Polar metabolites in control CRISPR clones of human H295R adrenocortical carcinoma cells (positive ion mode)

NCI-H295R is a human adrenocortical carcinoma cell line that retains steroid hormone synthesis. The cells sampled here are a subclone with doxycycline-inducible SF-1 expression, carrying Cas9 and a non-targeting guide RNA; they act as controls for clones in which the fascin gene FSCN1 was knocked out. Vehicle-treated cell pellets were extracted with acidified methanol–water, and polar metabolites were profiled by reverse-phase LC-MS in positive ion mode.

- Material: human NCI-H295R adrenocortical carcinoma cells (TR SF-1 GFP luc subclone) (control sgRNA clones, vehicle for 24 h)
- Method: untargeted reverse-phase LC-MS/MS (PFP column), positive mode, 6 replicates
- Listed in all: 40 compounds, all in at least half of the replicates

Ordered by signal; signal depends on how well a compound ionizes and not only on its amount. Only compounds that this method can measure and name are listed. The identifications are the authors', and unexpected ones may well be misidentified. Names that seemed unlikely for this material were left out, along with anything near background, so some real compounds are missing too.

- Glutathione
- Choline
- Creatine
- Glutamic acid
- Leucine
- Proline
- 2-Aminoadipic acid
- Phenylalanine
- Glutamine
- Betaine
- AMP
- Methionine
- Aspartic acid
- Tryptophan
- Arginine
- Tyrosine
- N-Acetylneuraminic acid
- Spermine
- Adenosine
- Glutathione disulfide
- ADP
- Adenine
- Pyridoxine
- Spermidine
- Guanine
- CMP
- Inosine
- Pyridoxal
- UDP-N-acetylglucosamine
- Carnitine
- Cytidine
- S-Adenosylmethionine
- Histidine
- Methionine sulfoxide
- CDP-choline
- NMN
- Lysine
- Kynurenine
- Folic acid
- Asparagine

Glutathione, choline and creatine give the strongest signals, followed by glutamate and several essential amino acids. The polyamines spermine and spermidine, S-adenosylmethionine and the phospholipid precursor CDP-choline were also detected. Signal in electrospray depends on each compound's ionization, so the ranking reflects detectability as well as abundance. The replicates are repeat measurements of two control clones, not independent cultures.